Title: Effect of nicotinamide riboside chow on Taz knockout mouse heart phospholipids (normal-phase LC-MS, negative mode)

Mice lacking tafazzin (Taz), the enzyme that remodels cardiolipin and whose loss causes Barth syndrome, were fed chow enriched with the NAD+ precursor nicotinamide riboside or control chow for 8 weeks. Hearts were freeze-dried, lipids extracted, and classes separated by normal-phase chromatography with detection in negative ion mode. The knockout develops cardiac dysfunction that the study treats with NAD+ boosting.

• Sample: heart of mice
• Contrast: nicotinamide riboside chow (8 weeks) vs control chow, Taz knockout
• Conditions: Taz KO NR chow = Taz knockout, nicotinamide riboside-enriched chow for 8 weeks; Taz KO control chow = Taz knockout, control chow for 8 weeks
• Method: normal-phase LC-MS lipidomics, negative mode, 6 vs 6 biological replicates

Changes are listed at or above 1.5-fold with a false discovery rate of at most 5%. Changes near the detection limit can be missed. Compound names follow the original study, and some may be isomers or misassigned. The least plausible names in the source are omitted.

Of 130 compounds compared, 3 were higher and 8 lower in “Taz KO NR chow” than in “Taz KO control chow”.

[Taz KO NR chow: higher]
• BMP 36:4 [4.9x, 6/6 agree]
• PE 42:5 [2.3x, 6/6 agree]
• PG 36:4 [1.6x, 6/6 agree]

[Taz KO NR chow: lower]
• BMP 44:12 [4.9x, 6/6 agree]
• LPI 22:6 [4x, 3/3 agree]
• PE O-36:6 or PE P-36:6 [2.7x, 6/6 agree]
• LPG 22:6 [2.1x, 6/6 agree]
• PI 40:6 [1.8x, 6/6 agree]
• PE 44:12 [1.7x, 6/6 agree]
• PA 38:6 [1.6x, 6/6 agree]
• PE O-36:1 or PE P-36:1 [1.6x, 6/6 agree]

BMP 36:4 rose (about 5-fold) and BMP 44:12 fell. Several of the lower species have summed compositions suggesting docosahexaenoic acid chains, including LPI 22:6, LPG 22:6, PE 44:12, PI 40:6 and PA 38:6. Bis(monoacylglycero)phosphate is isomeric with phosphatidylglycerol, so its assignment relies on chromatography.